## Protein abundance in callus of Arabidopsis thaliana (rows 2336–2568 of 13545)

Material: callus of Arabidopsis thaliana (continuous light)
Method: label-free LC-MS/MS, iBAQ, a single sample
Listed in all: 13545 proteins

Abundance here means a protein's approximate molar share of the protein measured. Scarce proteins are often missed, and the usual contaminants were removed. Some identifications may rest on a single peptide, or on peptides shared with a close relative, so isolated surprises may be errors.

| gene | accession | protein name | share (ppm) |
| --- | --- | --- | --- |
| At5g06290 | Q9C5R8 | 2-Cys peroxiredoxin BAS1-like, chloroplastic | 67 |
| DBP | O80837 | Remorin | 67 |
| NTR1 | Q39243 | Thioredoxin reductase 1, mitochondrial | 67 |
| At1g14010 | Q8GYG1 | Transmembrane emp24 domain-containing protein p24delta7 | 67 |
| At5g45510 | Q8VZC7 | Probable disease resistance protein At5g45510 | 67 |
| MCM2 | Q9LPD9 | DNA replication licensing factor MCM2 | 67 |
| SBT2.6 | Q9SZV5 | Subtilisin-like protease SBT2.6 | 67 |
| At2g03980 | Q9SIF5 | GDSL esterase/lipase At2g03980 | 67 |
| TOM5 | Q9SD80 | Mitochondrial import receptor subunit TOM5 homolog | 67 |
| UGT76C4 | Q9FI98 | UDP-glycosyltransferase 76C4 | 67 |
| At2g20330 | AT2G20330 | At2g20330/F11A3.12 | 67 |
| CKA4 | O64816 | Casein kinase II subunit alpha-4, chloroplastic | 67 |
| HISN1B | Q8GSJ1 | ATP phosphoribosyltransferase 2, chloroplastic | 67 |
| At5g15640 | AT5G15640 | Mitochondrial substrate carrier family protein | 67 |
| TGD2 | Q9LTR2 | Protein TRIGALACTOSYLDIACYLGLYCEROL 2, chloroplastic | 67 |
| At3g20820 | AT3G20820 | Leucine-rich repeat-containing N-terminal plant-type domain-containing protein | 67 |
| SUR1 | Q9SIV0 | S-alkyl-thiohydroximate lyase SUR1 | 67 |
| ERD10 | P42759 | Dehydrin ERD10 | 67 |
| At4g31140 | Q9M088 | Glucan endo-1,3-beta-glucosidase 5 | 66 |
| MSR2 | Q0WPA5 | Protein MANNAN SYNTHESIS-RELATED 2 | 66 |
| At4g16380 | AT4G16380 | Heavy metal transport/detoxification superfamily protein | 66 |
| At5g10770 | Q8S9J6 | Aspartyl protease family protein At5g10770 | 66 |
| At1g51160 | AT1G51160 | Trafficking protein particle complex subunit | 66 |
| At4g05400 | AT4G05400 | At4g05400 | 66 |
| At3g56130 | AT3G56130 | Lipoyl-binding domain-containing protein | 66 |
| EULS3 | Q945P1 | Ricin B-like lectin EULS3 | 66 |
| DHDPS1 | Q9LZX6 | 4-hydroxy-tetrahydrodipicolinate synthase 1, chloroplastic | 66 |
| ASNAP2 | Q9SPE6 | Alpha-soluble NSF attachment protein 2 | 66 |
| CXE5 | Q9FX94 | Probable carboxylesterase 5 | 66 |
| AT4G29260 | AT4G29260 |  | 66 |
| NRPB9B | Q8L5V0 | DNA-directed RNA polymerases II, IV and V subunit 9B | 66 |
| At5g14170 | Q9FMT4 | SWI/SNF complex component SNF12 homolog | 66 |
| VQ22 | Q9LIE6 | VQ motif-containing protein 22 | 66 |
| PVA13 | Q84WW5 | Vesicle-associated protein 1-3 | 66 |
| OTU5 | Q9LYC7 | OVARIAN TUMOR DOMAIN-containing deubiquitinating enzyme 5 | 66 |
| RZ1C | Q8RWN5 | Glycine-rich RNA-binding protein RZ1C | 66 |
| MSL1 | Q8VZL4 | Mechanosensitive ion channel protein 1, mitochondrial | 66 |
| FTSZ1 | Q42545 | Cell division protein FtsZ homolog 1, chloroplastic | 66 |
| At4g08310 | AT4G08310 | AT4G08310 protein | 66 |
| BAG4 | Q8RX71 | BAG family molecular chaperone regulator 4 | 66 |
| At5g64430 | AT5G64430 | At5g64430 | 66 |
| UBC3 | P42746 | Ubiquitin-conjugating enzyme E2 3 | 66 |
| CYTB5-B | O48845 | Cytochrome b5 isoform B | 66 |
| CPK29 | Q8RWL2 | Calcium-dependent protein kinase 29 | 65 |
| PFD6 | Q2HIK4 | Prefoldin subunit 6 | 65 |
| UBC4 | P42748 | Ubiquitin-conjugating enzyme E2 4 | 65 |
| AT3G05000 | AT3G05000 |  | 65 |
| TIF3D1 | P56820 | Eukaryotic translation initiation factor 3 subunit D | 65 |
| At2g33840 | Q8S9J2 | Tyrosine--tRNA ligase 1, cytoplasmic | 65 |
| U1A | Q39244 | U1 small nuclear ribonucleoprotein A | 65 |
| CSN4 | Q8L5U0 | COP9 signalosome complex subunit 4 | 65 |
| NUP58 | Q8RWH9 | Nuclear pore complex protein NUP58 | 65 |
| CYC1-2 | Q9FKS5 | Cytochrome c1 2, heme protein, mitochondrial | 65 |
| CYP83B1 | O65782 | Cytochrome P450 83B1 | 65 |
| NAT6 | Q27GI3 | Nucleobase-ascorbate transporter 6 | 65 |
| ORRM2 | Q9FIU6 | Organelle RRM domain-containing protein 2, mitochondrial | 65 |
| SAHH2 | Q9LK36 | Adenosylhomocysteinase 2 | 65 |
| At5g10780 | AT5G10780 | ER membrane protein complex subunit 4 | 65 |
| At3g59650 | AT3G59650 | Large ribosomal subunit protein mL43 | 65 |
| AP2M | O23140 | AP-2 complex subunit mu | 65 |
| RPN13 | O48726 | 26S proteasome regulatory subunit RPN13 | 65 |
| At1g29320 | AT1G29320 | At1g29320 | 65 |
| SBT2.1 | Q9SA75 | Subtilisin-like protease SBT2.1 | 65 |
| DBR1 | Q94K01 | Lariat debranching enzyme | 65 |
| UXS5 | Q9SN95 | UDP-glucuronic acid decarboxylase 5 | 65 |
| At1g54220 | Q5M729 | Dihydrolipoyllysine-residue acetyltransferase component 3 of pyruvate dehydrogenase complex, mitochondrial | 65 |
| FTSZ2-2 | Q9LXJ0 | Cell division protein FtsZ homolog 2-2, chloroplastic | 65 |
| TUBB1 | P12411 | Tubulin beta-1 chain | 65 |
| XBCP3 | AT1G09850 |  | 64 |
| RFC4 | Q93ZX1 | Replication factor C subunit 4 | 64 |
| I-2 | Q9LTK0 | Protein phosphatase inhibitor 2 | 64 |
| APXT | Q42593 | L-ascorbate peroxidase T, chloroplastic | 64 |
| RABA2A | O04486 | Ras-related protein RABA2a | 64 |
| SCL33 | Q9SEU4 | Serine/arginine-rich SC35-like splicing factor SCL33 | 64 |
| ISPH | Q94B35 | 4-hydroxy-3-methylbut-2-enyl diphosphate reductase, chloroplastic | 64 |
| GSTU7 | Q9ZW24 | Glutathione S-transferase U7 | 64 |
| COX1 | P60620 | Cytochrome c oxidase subunit 1 | 64 |
| At5g39110 | Q9FID0 | Germin-like protein subfamily 1 member 14 | 64 |
| GRXC1 | Q8L8T2 | Glutaredoxin-C1 | 64 |
| RABB1B | Q38922 | Ras-related protein RABB1b | 64 |
| At1g11930 | AT1G11930 | Pyridoxal phosphate homeostasis protein | 64 |
| At3g59840 | AT3G59840 | Allyl alcohol dehydrogenase-like protein | 64 |
| PTEN2A | Q9LT75 | Phosphatidylinositol 3,4,5-trisphosphate 3-phosphatase and protein-tyrosine-phosphatase PTEN2A | 64 |
| OEP7 | Q9SVC4 | Outer envelope membrane protein 7 | 64 |
| At5g09390 | AT5G09390 | OCRE domain-containing protein | 63 |
| DGS1 | Q8GUK1 | Protein DGS1, mitochondrial | 63 |
| P4H9 | Q8VZJ7 | Probable prolyl 4-hydroxylase 9 | 63 |
| PIRL9 | Q8VYG9 | Plant intracellular Ras-group-related LRR protein 9 | 63 |
| FHY | Q84MD8 | Bifunctional riboflavin kinase/FMN phosphatase | 63 |
| ATJ13 | Q39079 | Chaperone protein dnaJ 13 | 63 |
| EIF2A | Q9FE78 | Eukaryotic translation initiation factor 2 subunit alpha | 63 |
| CRWN4 | Q9FLH0 | Protein CROWDED NUCLEI 4 | 63 |
| NQR | Q9LK88 | NADPH:quinone oxidoreductase | 63 |
| At1g33680 | AT1G33680 | KH domain-containing protein | 63 |
| RPL24A | Q42347 | Large ribosomal subunit protein eL24z | 63 |
| At1g67280 | Q8W593 | Probable lactoylglutathione lyase, chloroplastic | 63 |
| VAMP713 | Q9LFP1 | Vesicle-associated membrane protein 713 | 63 |
| At1g66430 | Q9C524 | Probable fructokinase-6, chloroplastic | 63 |
| CYP72A7 | AT3G14610 |  | 63 |
| GH3.5 | O81829 | Indole-3-acetic acid-amido synthetase GH3.5 | 63 |
| At2g37020 | AT2G37020 | Translin family protein | 63 |
| PAD4 | Q9S745 | Lipase-like PAD4 | 63 |
| PDH-E1 BETA | Q9C6Z3 | Pyruvate dehydrogenase E1 component subunit beta-2, chloroplastic | 63 |
| GRH1 | Q9ZR12 | GRR1-like protein 1 | 63 |
| P2 | Q39173 | NADP-dependent alkenal double bond reductase P2 | 63 |
| AL7 | Q8LA16 | PHD finger protein ALFIN-LIKE 7 | 63 |
| At5g56260 | Q9FH13 | Putative 4-hydroxy-4-methyl-2-oxoglutarate aldolase 3 | 63 |
| ISA3 | Q9M0S5 | Isoamylase 3, chloroplastic | 63 |
| 4CL2 | Q9S725 | 4-coumarate--CoA ligase 2 | 63 |
| NRPB8A | O81097 | DNA-directed RNA polymerases II and V subunit 8A | 63 |
| TIC21 | Q9SHU7 | Protein TIC 21, chloroplastic | 63 |
| At4g04200 | AT4G04200 | Signal peptidase complex subunit 2 | 63 |
| OMA1 | Q9FLI5 | Mitochondrial metalloendopeptidase OMA1 | 63 |
| At5g42220 | AT5G42220 | AT5g42220/K5J14_2 | 63 |
| GPX1 | P52032 | Phospholipid hydroperoxide glutathione peroxidase 1, chloroplastic | 63 |
| HPD | P93836 | 4-hydroxyphenylpyruvate dioxygenase | 62 |
| UGT92A1 | Q9LXV0 | UDP-glycosyltransferase 92A1 | 62 |
| SDR1 | Q9M2E2 | (+)-neomenthol dehydrogenase | 62 |
| At2g45060 | AT2G45060 | Alanine-tRNA ligase | 62 |
| RPP2D | Q9LXM8 | Large ribosomal subunit protein P2w | 62 |
| HGL1 | AT3G23640 |  | 62 |
| HISN7 | Q6NPM8 | Bifunctional phosphatase IMPL2, chloroplastic | 62 |
| GFA2 | Q8GWW8 | Chaperone protein dnaJ GFA2, mitochondrial | 62 |
| IMPDH | P47996 | Inosine-5'-monophosphate dehydrogenase 1 | 62 |
| RE | B9DFK5 | Protein RETICULATA, chloroplastic | 62 |
| ERF1-1 | Q39097 | Eukaryotic peptide chain release factor subunit 1-1 | 62 |
| PAHX | Q9ZVF6 | Phytanoyl-CoA dioxygenase | 62 |
| OSB4 | Q9FYJ2 | Protein OSB4, chloroplastic | 62 |
| At4g39150 | AT4G39150 | AT4g39150/T22F8_50 | 62 |
| AT1G14130 | AT1G14130 |  | 62 |
| HIR3 | Q9SRH6 | Hypersensitive-induced response protein 3 | 62 |
| At2g20930 | AT2G20930 | AT2G20930 protein | 62 |
| SRP19 | Q943Z6 | Signal recognition particle 19 kDa protein | 62 |
| TIC22 | Q9SZB2 | Protein TIC 22, chloroplastic | 62 |
| At4g40042 | AT4G40042 | Signal peptidase complex subunit 1 | 62 |
| IPP2 | Q42553 | Isopentenyl-diphosphate Delta-isomerase II, chloroplastic | 62 |
| PEX22 | Q9LSX7 | Peroxisome biogenesis protein 22 | 62 |
| GPX8 | Q8LBU2 | Probable glutathione peroxidase 8 | 62 |
| GLN1-4 | Q9FMD9 | Glutamine synthetase cytosolic isozyme 1-4 | 62 |
| ACC1 | Q38970 | Acetyl-CoA carboxylase 1 | 62 |
| GLT1 | Q9LV03 | Glutamate synthase 1 [NADH], chloroplastic | 62 |
| At1g28680 | AT1G28680 | (thale cress) hypothetical protein | 61 |
| At5g04420 | AT5G04420 | Acyl-CoA-binding domain-containing protein | 61 |
| FKBP20-1 | Q9M2S7 | Peptidyl-prolyl cis-trans isomerase FKBP20-1 | 61 |
| At2g18050 | AT2G18050 | (thale cress) hypothetical protein | 61 |
| SCPL26 | Q9ZQQ0 | Serine carboxypeptidase-like 26 | 61 |
| HIPP26 | Q9SZN7 | Heavy metal-associated isoprenylated plant protein 26 | 61 |
| At1g16870 | AT1G16870 | Small ribosomal subunit protein mS29 | 61 |
| RBP47B | Q0WW84 | Polyadenylate-binding protein RBP47B | 61 |
| At5g64270 | AT5G64270 | Nuclear protein-like | 61 |
| At5g58030 | AT5G58030 | Trafficking protein particle complex subunit | 61 |
| At2g25280 | AT2G25280 | Protein MEMO1 | 61 |
| At4g29490 | AT4G29490 | Xaa-Pro dipeptidase | 61 |
| OVA6 | Q9FYR6 | Proline--tRNA ligase, chloroplastic/mitochondrial | 61 |
| SUN1 | Q9FF75 | SUN domain-containing protein 1 | 61 |
| At5g03345 | Q2HIM5 | Membrane magnesium transporter | 61 |
| THA1 | Q8RXU4 | Low-specificity L-threonine aldolase 1 | 61 |
| PDIL5-4 | Q9T042 | Protein disulfide-isomerase 5-4 | 61 |
| At1g07830 | AT1G07830 | Large ribosomal subunit protein uL29m | 61 |
| RH52 | Q9M2F9 | DEAD-box ATP-dependent RNA helicase 52 | 61 |
| SF1 | Q9LU44 | Splicing factor-like protein 1 | 61 |
| At3g08780 | AT3G08780 | AT3g08780/F17O14_25 | 61 |
| At1g35190 | AT1G35190 | Fe2OG dioxygenase domain-containing protein | 61 |
| At5g27670 | Q94F49 | Probable histone H2A.5 | 61 |
| AIR3 | Q9ZSP5 | Subtilisin-like protease SBT5.3 | 61 |
| AT5G08570 | AT5G08570 |  | 61 |
| RPL18AC | Q9LUD4 | Large ribosomal subunit protein eL20x | 61 |
| GB1 | P49177 | Guanine nucleotide-binding protein subunit beta | 61 |
| CHI | O24603 | Endochitinase CHI | 61 |
| NFYC9 | Q8L4B2 | Nuclear transcription factor Y subunit C-9 | 61 |
| HCC1 | Q8VYP0 | Protein SCO1 homolog 1, mitochondrial | 61 |
| WDR55 | O80775 | WD repeat-containing protein 55 | 61 |
| At1g28350 | F4HWL4 | Tyrosine--tRNA ligase 2, cytoplasmic | 61 |
| PPCS1 | Q8GXR5 | Phosphopantothenate--cysteine ligase 1 | 61 |
| UBC28 | Q94F47 | Ubiquitin-conjugating enzyme E2 28 | 60 |
| BAG1 | Q9LIB3 | BAG family molecular chaperone regulator 8, chloroplastic | 60 |
| AT1G19140 | AT1G19140 |  | 60 |
| At5g15910 | AT5G15910 | NAD(P)-binding Rossmann-fold superfamily protein | 60 |
| P5CSB | P54888 | Delta-1-pyrroline-5-carboxylate synthase B | 60 |
| At1g07750 | AT1G07750 | AT1G07750 protein | 60 |
| PIP2-1 | P43286 | Aquaporin PIP2-1 | 60 |
| RPL27AC | P49637 | Large ribosomal subunit protein uL15x | 60 |
| At5g64400 | AT5G64400 | (thale cress) hypothetical protein | 60 |
| SURF1 | Q9SE51 | Surfeit locus protein 1 | 60 |
| At1g30720 | Q9SA87 | Berberine bridge enzyme-like 10 | 60 |
| BOLA4 | Q9LF68 | Protein BOLA4, chloroplastic/mitochondrial | 60 |
| At5g64680 | F4KF27 | Mediator-associated protein 2 | 60 |
| AT5G05480 | AT5G05480 |  | 60 |
| At3g21540 | AT3G21540 | Putative WD-repeat protein | 60 |
| At3g58140 | Q94K73 | Phenylalanine--tRNA ligase, chloroplastic/mitochondrial | 60 |
| U2B'' | O22922 | U2 small nuclear ribonucleoprotein B'' | 60 |
| ATRPAC42 | AT1G60850 |  | 60 |
| PANK2 | Q8L5Y9 | Pantothenate kinase 2 | 60 |
| MCM3 | Q9FL33 | DNA replication licensing factor MCM3 | 60 |
| At4g24330 | AT4G24330 | At4g24330 | 60 |
| PES | Q9LYK7 | Pescadillo homolog | 60 |
| LSM8 | Q8VYI0 | Sm-like protein LSM8 | 60 |
| POLD1 | Q9LVN7 | DNA polymerase delta catalytic subunit | 60 |
| EPSIN1 | Q8VY07 | Clathrin interactor EPSIN 1 | 60 |
| At3g23175 | AT3G23175 | HR-like lesion-inducing protein-like protein | 60 |
| AHL6 | Q9LVB0 | AT-hook motif nuclear-localized protein 6 | 59 |
| At4g30140 | Q9SZW7 | GDSL esterase/lipase At4g30140 | 59 |
| NANA | Q9LTW4 | Aspartic proteinase NANA, chloroplast | 59 |
| At2g19490 | Q9ZUP2 | DNA repair protein recA homolog 3, mitochondrial | 59 |
| WDR5A | Q9M2Z2 | COMPASS-like H3K4 histone methylase component WDR5A | 59 |
| At3g13150 | Q9LK58 | Pentatricopeptide repeat-containing protein At3g13150 | 59 |
| AT5G08580 | AT5G08580 |  | 59 |
| AT2G47960 | AT2G47960 |  | 59 |
| MBD11 | Q9LW00 | Methyl-CpG-binding domain-containing protein 11 | 59 |
| HXK2 | P93834 | Hexokinase-2 | 59 |
| SEC221 | Q94AU2 | 25.3 kDa vesicle transport protein SEC22-1 | 59 |
| At5g56900 | Q84WU9 | Zinc finger CCCH domain-containing protein 64 | 59 |
| RPL10AC | P59231 | Large ribosomal subunit protein uL1x | 59 |
| UGT84A2 | Q9LVF0 | UDP-glycosyltransferase 84A2 | 59 |
| GWD3 | Q6ZY51 | Phosphoglucan, water dikinase, chloroplastic | 59 |
| RPP3A | Q9SVZ6 | Large ribosomal subunit protein P3z | 59 |
| At3g02650 | P0C896 | Small ribosomal subunit protein mS80 (rPPR6) | 59 |
| At1g06840 | C0LGD7 | Probable LRR receptor-like serine/threonine-protein kinase At1g06840 | 59 |
| At1g58280 | F4IBB2 | Phosphoglycerate mutase-like protein 2 | 59 |
| RPL3B | Q9LRN8 | Large ribosomal subunit protein uL3m | 59 |
| RPI1 | Q9C998 | Probable ribose-5-phosphate isomerase 1 | 59 |
| ARPN | Q8LG89 | Basic blue protein | 59 |
| SEH1 | Q93VR9 | Protein SEH1 | 59 |
| At5g11280 | AT5G11280 | (thale cress) hypothetical protein | 59 |
| SNF4 | Q944A6 | Sucrose nonfermenting 4-like protein | 59 |
| At3g22860 | AT3G22860 | Eukaryotic translation initiation factor 3 subunit C | 58 |
| IDN2 | Q8VZ79 | Protein INVOLVED IN DE NOVO 2 | 58 |
| APUM5 | Q9LJX4 | Pumilio homolog 5 | 58 |
| KEA2 | O65272 | K(+) efflux antiporter 2, chloroplastic | 58 |
| HY5 | O24646 | Transcription factor HY5 | 58 |
| XRN3 | Q9FQ03 | 5'-3' exoribonuclease 3 | 58 |
| At4g12600 | AT4G12600 | Ribosomal protein L7Ae/L30e/S12e/Gadd45 family protein | 58 |
| U2AF35B | Q9FMY5 | Splicing factor U2af small subunit B | 58 |